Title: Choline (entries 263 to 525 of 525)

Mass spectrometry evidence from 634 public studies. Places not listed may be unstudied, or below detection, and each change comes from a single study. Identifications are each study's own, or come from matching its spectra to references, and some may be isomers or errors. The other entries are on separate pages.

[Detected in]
  lung (Mus musculus with Aspergillus fumigatus): 1 study
  sperm (Mus musculus): 1 study
  testis (Mus musculus): 1 study
  B16 cells (Mus musculus): 1 study
  tumor-associated macrophages (Mus musculus): 1 study
  bone marrow-derived dendritic cells (Mus musculus): 1 study
  oral squamous cell carcinoma (Mus musculus): 1 study
  femur (Mus musculus): 1 study
  heart left ventricle (Mus musculus): 1 study
  group 2 innate lymphoid cells (Mus musculus): 1 study
  eosinophils (Mus musculus): 1 study
  hepatocellular carcinoma (Mus musculus): 1 study
  jejunum (Mus musculus): 1 study
  BV-2 cells (Mus musculus): 1 study
  frontal lobe (Mus musculus): 1 study
  feces (Mus musculus with Limosilactobacillus fermentum): 1 study
  4T1 tumor (Mus musculus): 1 study
  MSIE cells (Mus musculus): 1 study
  feces (Mus musculus with Saccharomyces boulardii): 1 study
  MC3T3-E1 cells (Mus musculus): 1 study
  left ventricle (Mus musculus): 1 study
  CD4+ T cells (Mus musculus): 1 study
  subcutaneous adipose tissue (Mus musculus): 1 study
  lung (Mus musculus): 1 study
  liver tumor (Mus musculus): 1 study
  colonic contents (Mus musculus): 1 study
  J2 macrophages (Mus musculus): 1 study
  J2 macrophages (Mus musculus with Cowpox virus): 1 study
  gut contents (Mus musculus): 1 study
  intestinal contents (Mus musculus with Escherichia coli): 1 study
  lens fiber cells (Mus musculus): 1 study
  epididymal white adipose tissue (Mus musculus): 1 study
  visceral white adipose tissue (Mus musculus): 1 study
  embryonic stem cells (Mus musculus): 1 study
  prostate (Mus musculus): 1 study
  fetal serum (Mus musculus): 1 study
  entorhinal cortex (Mus musculus): 1 study
  primary visual cortex (Mus musculus): 1 study
  embryonic fibroblasts (Mus musculus): 1 study
  peritoneal macrophages (Mus musculus): 1 study
  renal cortex (Mus musculus): 1 study
  renal medulla (Mus musculus): 1 study
  macrophages (Mus musculus): 1 study
  striatum (Mus musculus): 1 study
  articular cartilage (Mus musculus): 1 study
  bone marrow stromal cells (Mus musculus): 1 study
  Hoxb8-ER immortalized myeloid progenitors (Mus musculus): 1 study
  venom (Naja kaouthia): 1 study
  leaf (Nicotiana benthamiana): 1 study
  leaf (Nicotiana tabacum with Bacillus velezensis): 1 study
  leaf (Nicotiana tabacum): 1 study
  root (Nicotiana tabacum): 1 study
  flower (Oldenlandia corymbosa): 1 study
  fruit (Oldenlandia corymbosa): 1 study
  leaf (Oldenlandia corymbosa): 1 study
  root (Oldenlandia corymbosa): 1 study
  stem (Oldenlandia corymbosa): 1 study
  flower (Oldenlandia diffusa): 1 study
  fruit (Oldenlandia diffusa): 1 study
  leaf (Oldenlandia diffusa): 1 study
  root (Oldenlandia diffusa): 1 study
  stem (Oldenlandia diffusa): 1 study
  venom (Ophiophagus hannah): 1 study
  blood serum (Oreochromis niloticus): 1 study
  blood plasma (Oryctolagus cuniculus): 1 study
  longissimus dorsi muscle (Oryctolagus cuniculus): 1 study
  abdominal aorta (Oryctolagus cuniculus): 1 study
  blood plasma (Ovis aries): 1 study
  feces (Ovis aries): 1 study
  blood serum (Ovis aries): 1 study
  rumen contents (Ovis aries): 1 study
  longissimus dorsi muscle (Ovis aries): 1 study
  venom (Ovophis okinavensis): 1 study
  root (Paeonia lactiflora): 1 study
  rhizome (Paris polyphylla): 1 study
  cultured cells (Pasteurella multocida): 1 study
  mycelium (Penicillium italicum): 1 study
  mycelium (Pholiota adiposa): 1 study
  leaf (Piper sarmentosum): 1 study
  flower (Piper sarmentosum): 1 study
  fruit (Piper sarmentosum): 1 study
  root (Piper sarmentosum): 1 study
  stem (Piper sarmentosum): 1 study
  hemolymph (Plagiodera versicolora): 1 study
  leaf (Populus deltoides): 1 study
  phloem (Populus deltoides): 1 study
  venom (Protobothrops flavoviridis): 1 study
  cultured cells (Pseudo-nitzschia multistriata): 1 study
  colon (Rattus norvegicus): 1 study
  esophagus (Rattus norvegicus): 1 study
  kidney (Rattus norvegicus): 1 study
  trigeminal nucleus caudalis (Rattus norvegicus): 1 study
  urine (Rattus norvegicus): 1 study
  left ventricle (Rattus norvegicus): 1 study
  NRK-49F cells (Rattus norvegicus): 1 study
  feces (Rhinolophus ferrumequinum): 1 study
  cultured cells (Ruegeria pomeroyi): 1 study
  bark (Salix integra): 1 study
  bark (Salix miyabeana): 1 study
  flower (Salix songarica): 1 study
  leaf (Salix songarica): 1 study
  bark (Salix × jiangsuensis): 1 study
  intestine (Seriola dumerili): 1 study
  midgut (Sesamia inferens): 1 study
  fruit (Solanum lycopersicum): 1 study
  root (Sorghum bicolor): 1 study
  cultured cells (Streptococcus pneumoniae): 1 study
  cultured cells (Streptomyces clavuligerus): 1 study
  cultured cells (Streptomyces virginiae): 1 study
  choanosome (Stryphnus fortis): 1 study
  blood plasma (Sus scrofa): 1 study
  biceps femoris muscle (Sus scrofa): 1 study
  cecal content (Sus scrofa): 1 study
  endometrium (Sus scrofa): 1 study
  colon contents (Sus scrofa): 1 study
  jejunum (Sus scrofa): 1 study
  milk (Sus scrofa): 1 study
  larva (Thitarodes xiaojinensis with Ophiocordyceps sinensis): 1 study
  feces (Trachemys scripta elegans): 1 study
  fruiting body (Tremella fuciformis): 1 study
  leaf (Triticum aestivum): 1 study
  grain (Triticum aestivum): 1 study
  mycelium (Verticillium dahliae): 1 study
  seed (Vicia faba): 1 study
  flower (Vitex negundo): 1 study
  stem (Vitex negundo): 1 study
  leaf (Vitex negundo): 1 study
  choanosome (Weberella bursa): 1 study
  leaf (Zea mays): 1 study
  soil (microbial community): 1 study
  rhizosphere soil (microbial community): 1 study
  pasture forage (microbial community): 1 study
  compost (microbial community): 1 study
  rhizosphere soil (microbial community with Solanum lycopersicum): 1 study
  rhizosphere soil (microbial community with Solanum lycopersicum with Ralstonia solanacearum): 1 study
  rhizosphere soil (microbial community with Zea mays): 1 study
  rhizosphere soil (microbial community with Carthamus tinctorius): 1 study
  agricultural soil (microbial community): 1 study
  compost (microbial community with Agaricus bisporus): 1 study
  fermented vegetable (microbial community with Brassica napus with Allium chrysanthum): 1 study
  supragingival dental plaque (microbial community with Homo sapiens): 1 study
  stinky tofu brine (microbial community with Glycine max): 1 study
  coastal seawater (microbial community): 1 study
  hindgut (microbial community with Bombus terrestris): 1 study
  cecal microbiota culture (microbial community with Mus musculus): 1 study

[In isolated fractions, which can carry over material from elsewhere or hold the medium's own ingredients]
  cultured cells, culture medium (Enterococcus faecalis): 2 studies
  cultured cells, culture medium (Enterococcus faecium): 2 studies
  cell suspension culture, soluble fraction (Arabidopsis thaliana): 1 study
  cultured cells, culture medium (Aspergillus fumigatus): 1 study
  cultured cells, extracellular vesicles (Bacillus subtilis): 1 study
  cultured cells, culture medium (Bacillus subtilis): 1 study
  cultured cells, culture medium (Bifidobacterium longum): 1 study
  root exudates (Brassica rapa): 1 study
  duodenum, mucus (Camelus bactrianus): 1 study
  jejunum, mucus (Camelus bactrianus): 1 study
  ileum, mucus (Camelus bactrianus): 1 study
  cultured cells, culture medium (Coscinodiscus radiatus): 1 study
  cultured cells, culture medium (Coscinodiscus radiatus with Marinobacter sp. CS1): 1 study
  cultured cells, culture medium (Coscinodiscus radiatus with Mameliella sp. CS4): 1 study
  cultured cells, extracellular vesicles (Coscinodiscus radiatus): 1 study
  flower, culture medium (Dendrobium officinale): 1 study
  culture medium (Enterobacter ludwigii): 1 study
  cultured cells, culture medium (Escherichia coli): 1 study
  culture medium (Escherichia coli): 1 study
  fruit, extracellular vesicles (Hippophae rhamnoides): 1 study
  PANC-1 cells, culture medium (Homo sapiens): 1 study
  urine, extracellular vesicles (Homo sapiens): 1 study
  blastocyst, culture medium (Homo sapiens): 1 study
  adipocytes, culture medium (Homo sapiens): 1 study
  gastric cancer organoids, culture medium (Homo sapiens): 1 study
  HepG2 cells, culture medium (Homo sapiens): 1 study
  HCE-T cells, culture medium (Homo sapiens): 1 study
  cultured cells, culture medium (Klebsiella aerogenes): 1 study
  cultured cells, culture medium (Lacticaseibacillus rhamnosus): 1 study
  cultured cells, culture medium (Limosilactobacillus fermentum): 1 study
  root exudate, culture medium (Medicago sativa): 1 study
  cultured cells, culture medium (Morganella morganii): 1 study
  bone marrow-derived macrophages, culture medium (Mus musculus): 1 study
  MSIE cells, culture medium (Mus musculus): 1 study
  seawater, dissolved metabolites (Plexaura homomalla): 1 study
  cultured cells, culture medium (Proteus mirabilis): 1 study
  cultured cells, culture medium (Providencia stuartii): 1 study
  root, root exudate (Prunus persica): 1 study
  cultured cells, culture medium (Rhizopus microsporus): 1 study
  cultured cells, culture medium (Saccharomyces cerevisiae): 1 study
  cultured cells, extracellular vesicles (Shewanella oneidensis): 1 study
  cultured cells, culture medium (Staphylococcus aureus): 1 study
  cultured cells, culture medium (Staphylococcus epidermidis): 1 study
  cultured cells, culture medium (Staphylococcus saprophyticus): 1 study
  cultured cells, culture medium (Streptomyces sp. HU2014): 1 study
  cultured cells, culture medium (Trypanosoma congolense): 1 study
  culture medium (Trypanosoma congolense): 1 study
  cultured cells, culture medium (microbial community): 1 study
  synthetic bacterial community culture, culture medium (microbial community): 1 study
  sponge-associated seawater, dissolved organic matter (microbial community with Agelas sp.): 1 study
  sponge-associated seawater, dissolved organic matter (microbial community with Iotrochota birotulata): 1 study
  sponge-associated seawater, dissolved organic matter (microbial community with Ircinia strobilina): 1 study
  sponge-associated seawater, dissolved organic matter (microbial community with Niphates digitalis): 1 study
  sponge-associated seawater, dissolved organic matter (microbial community with Verongula rigida): 1 study
  sponge-associated seawater, dissolved organic matter (microbial community with Xestospongia muta): 1 study
  coral reef seawater, dissolved organic matter (microbial community): 1 study
  gut microbiome culture, culture medium (microbial community): 1 study
  in vitro gut fermenter, ascending colon compartment, culture medium (microbial community): 1 study
  hydrothermal vent fluid, dissolved organic matter (microbial community): 1 study

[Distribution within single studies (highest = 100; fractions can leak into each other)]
  Homo sapiens: in vitro gut fermenter, ascending colon compartment culture medium 100, feces 1, in vitro gut fermenter, transverse colon compartment culture medium 1, in vitro gut fermenter, descending colon compartment culture medium 1

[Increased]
  human A549 lung adenocarcinoma cells | influenza A H1N1 (WSN) infection vs mock | 1.9-fold (n=6)
  human T cells expanded in culture from peripheral blood mononuclear cells after anti-CD3/CD28 activation | 10 mM lactic acid vs control medium (12 days) | 4.1-fold (n=4)
  mouse B16 melanoma cells | DFMO vs untreated | 2.9-fold (n=7)
  blood plasma of 40-week-old rats | spontaneously hypertensive rats vs Wistar-Kyoto rats | 1.7-fold (n=6)
  serum of male Sprague-Dawley rats | high humidity (7 days) vs standard humidity | 2-fold (n=6)
  Staphylococcus aureus ATCC 13565 cells grown in tryptic soy broth to mid-exponential phase | β-eudesmol (0.5x MIC, 2 h) vs DMSO vehicle | 1.8-fold (n=3)
  cultured cells of the diatom Chaetoceros affinis CCMP159 | phosphorus stress vs nutrient replete | 2.8-fold (n=3)
  Streptococcus pneumoniae D39 cells grown in chemically defined medium | zinc stress vs untreated | 1.5-fold (n=6)
  cultures of the diatom Thalassiosira pseudonana CCMP1335 | cobalamin limitation vs cobalamin replete, both under low light | 4.6-fold (n=3)
  BHI culture supernatant of Parabacteroides distasonis NSP007 | live P. distasonis culture vs heat-killed inoculum (24 h in BHI) | 1.7-fold (n=3)
  Mesotaenium endlicherianum SAG 12.97 cells grown on solid medium | 3 h UV-B vs control light, at 5 h | 2.6-fold (n=3)
  Mesotaenium endlicherianum SAG 12.97 cells grown on solid medium | 3 h UV-B vs control light, at 6 h | 2.4-fold (n=3)
  embryos laid by blood-fed Anopheles gambiae females | 22-24 h vs 4-6 h after laying, dsGFP control embryos | 3.7-fold (n=3)
  embryos laid by blood-fed Anopheles gambiae females | 36-38 h vs 4-6 h after laying, dsGFP control embryos | 4.7-fold (n=3)
  feces of adult C57BL/6J mice | DSS-induced colitis vs untreated control | 3.2-fold (n=8)
  feces of Gansu red deer (Cervus elaphus kansuensis) | wild vs captive red deer | 1.6-fold (n=6)
  human feces | infants vs their mothers | 6.2-fold (n=57)
  feces of female C57BL/6J mice | antibiotic treatment vs untreated | 3.5-fold (n=8)
  fruit of cultivated strawberry (Fragaria x ananassa 'Benihoppe') | white vs full red stage, FaCMT3 mutant fruit | 1.8-fold (n=6)
  mature unmilled grains of Asian rice (Oryza sativa) varieties | black rice varieties vs red rice varieties | 1.7-fold (n=24)
  thioglycollate-elicited peritoneal macrophages from C57BL/6 mice | antibody staining plus FACS sorting vs direct pelleting | 2.4-fold (n=5)
  rhizosphere soil of tomato (Solanum lycopersicum) plants | Ralstonia solanacearum inoculated vs uninoculated, both at 25 °C | 2.1-fold (n=6)
  rhizosphere soil of tomato (Solanum lycopersicum) plants | Ralstonia solanacearum inoculated vs uninoculated, both at 35 °C | 2.4-fold (n=6)
  rhizosphere soil of flowering safflower (Carthamus tinctorius) in field plots in Yunnan | tobacco–safflower rotation at Longpan vs soybean–safflower rotation at Chenghai | 2.7-fold (n=6)
  rhizosphere soil of flowering safflower (Carthamus tinctorius) in field plots in Yunnan | apple orchard intercropping at Lijiang vs soybean–safflower rotation at Chenghai | 3.3-fold (n=6)
  rumen fluid of Zhongdian yaks | intensive feeding on total mixed ration vs pasture grazing (60 days) | 2.7-fold (n=7)
  magnet-purified trophozoite-stage Plasmodium falciparum 3D7-infected human red blood cells | NITD246 (2.5 h) vs DMSO | 4.9-fold (n=3)
  magnet-purified trophozoite-stage Plasmodium falciparum 3D7-infected human red blood cells | NITD246 vs its inactive analogue (2.5 h) | 4.3-fold (n=6)

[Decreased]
  caecal contents of male rats | chronic restraint stress vs no stress | 2.4-fold (n=6)
  cultured cells of the coccolithophore Gephyrocapsa oceanica RCC1303 | nitrogen stress vs nutrient replete | 3.3-fold (n=3)
  cultured cells of the raphidophyte Heterosigma akashiwo CCMP2393 | nitrogen stress vs nutrient replete | 4.4-fold (n=3)
  Streptococcus pneumoniae D39 cells grown in chemically defined medium | manganese stress vs untreated | 16-fold (n=6)
  Streptococcus pneumoniae D39 cells grown in chemically defined medium | spxB mutant vs wild type | 4.5-fold (n=6)
  Streptococcus pneumoniae D39 cells grown in chemically defined medium | spxB lctO double mutant vs wild type | 2.3-fold (n=6)
  cultures of the diatom Thalassiosira pseudonana CCMP1335 | cobalamin limitation vs cobalamin replete, both under saturating light | 1.8-fold (n=3)
  embryos laid by blood-fed Anopheles gambiae females | maternal AgTL2 knockdown vs dsGFP control, embryos at 36-38 h after laying | 4.1-fold (n=3)
  immortalized mouse embryonic fibroblasts (Pkm2 floxed, Cre-ER) | Pkm2 knockout (4-hydroxytamoxifen-induced Cre-ER) vs wild type | 1.6-fold (n=4)
  feces of human infants at risk of allergy | 12 months vs 6 months, vaginally delivered non-allergic infants | 1.9-fold (n=39)
  feces of female C57BL/6 mice | PCOS model (high-fat diet + DHEA) vs normal chow + vehicle | 1.6-fold (n=6)
  Huang Suan fermented vegetable made from young rapeseed pods and Allium chrysanthum | fermentation day 5 vs day 0 | 1.7-fold (n=3)
  Huang Suan fermented vegetable made from young rapeseed pods and Allium chrysanthum | fermentation day 10 vs day 0 | 1.8-fold (n=3)
  Huang Suan fermented vegetable made from young rapeseed pods and Allium chrysanthum | fermentation day 15 vs day 0 | 1.9-fold (n=3)
  Huang Suan fermented vegetable made from young rapeseed pods and Allium chrysanthum | fermentation day 20 vs day 0 | 1.9-fold (n=3)
  dehusked grain of Hassawi red rice (Oryza sativa) | multiplex Hd2/Hd4/Hd5/GS3/GN1a/Sd1 mutant vs wild type | 1.6-fold (n=3)
  culture medium of human HepG2 cells | 72 h vs 0 h of medium conditioning by cells | 39-fold (n=3, technical repeats)
  roots of Cucurbita pepo cv. Xinhu 105 seedlings | 200 mM NaCl vs water (1 day) | 1.5-fold (n=3)
  developing seeds of Vicia faba | vegetable cultivar TongCanXian No.7 vs grain cultivar QiDou No.2, both at 45 days after anthesis | 1.7-fold (n=6)
  Changsha stinky tofu fermentation brine | 15 days vs 0 days of fermentation | 5-fold (n=6)
  Changsha stinky tofu fermentation brine | 30 days vs 0 days of fermentation | 54-fold (n=6)
  Changsha stinky tofu fermentation brine | 45 days vs 0 days of fermentation | 88-fold (n=6)
  Changsha stinky tofu fermentation brine | 60 days vs 0 days of fermentation | 150-fold (n=6)

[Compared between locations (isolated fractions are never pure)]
  Mus musculus | colonic vs duodenal contents, control mice | 1.6-fold higher (n=6)
  Oldenlandia corymbosa | flower vs leaf | 2-fold higher (n=6)
  Oldenlandia diffusa | flower vs leaf | 1.9-fold higher (n=6)
  Camelus bactrianus mucus | ileal vs duodenal Peyer's patches | 2.4-fold higher (n=6)
  culture supernatant from the descending colon compartment of a SHIME in vitro gut fermenter inoculated with human feces vs culture supernatant from the ascending colon compartment of a SHIME in vitro gut fermenter inoculated with human feces | descending colon vs ascending colon compartment | 99-fold lower (n=26)
  culture supernatant from the transverse colon compartment of a SHIME in vitro gut fermenter inoculated with human feces vs culture supernatant from the ascending colon compartment of a SHIME in vitro gut fermenter inoculated with human feces | transverse colon vs ascending colon compartment | 76-fold lower (n=26)
  Oldenlandia diffusa | stem vs root | 1.5-fold lower (n=6)